Title: Deoxynivalenol versus water on spikelets of a near-isogenic wheat line (Triticum aestivum) after 48 h

Deoxynivalenol (DON), produced by Fusarium graminearum, inhibits eukaryotic protein synthesis and is a key virulence factor in Fusarium head blight. Flowering ears of one of four near-isogenic lines received 1 mg DON, or water, on ten central spikelets. The lines differ in which of the resistance loci Fhb1 and Qfhs.ifa-5A they carry. Two days later the treated ear section, with rachis, chaff and florets, was frozen and profiled by GC-MS.

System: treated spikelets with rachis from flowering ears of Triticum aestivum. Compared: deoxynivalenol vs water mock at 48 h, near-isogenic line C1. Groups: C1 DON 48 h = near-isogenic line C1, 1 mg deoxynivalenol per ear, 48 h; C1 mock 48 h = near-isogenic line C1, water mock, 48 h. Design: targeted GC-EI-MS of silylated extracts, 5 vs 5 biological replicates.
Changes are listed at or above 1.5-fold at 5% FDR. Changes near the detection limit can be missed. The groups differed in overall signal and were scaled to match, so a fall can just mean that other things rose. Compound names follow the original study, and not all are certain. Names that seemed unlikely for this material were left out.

Of 47 compounds compared, 9 were higher and 1 lower in “C1 DON 48 h” than in “C1 mock 48 h”.

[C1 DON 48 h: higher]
- Lysine [4.4x, 5/5 agree]
- Isoleucine [3.6x, 5/5 agree]
- Phenylalanine [3x, 5/5 agree]
- Tryptophan [2.9x, 5/5 agree]
- Tyrosine [2.9x, 5/5 agree]
- Putrescine [2.8x, 5/5 agree]
- Valine [2.3x, 5/5 agree]
- Proline [2.1x, 5/5 agree]
- Quinic acid [1.9x, 5/5 agree]

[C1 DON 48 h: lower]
- Arabinose [1.9x, 5/5 agree]

Phenylalanine, tryptophan and tyrosine all rise about threefold, and quinic acid is higher as well. These are products and relatives of the shikimate pathway, which feeds phenylpropanoid defence metabolism. Lysine, the branched-chain amino acids, proline and putrescine also accumulate, while arabinose falls.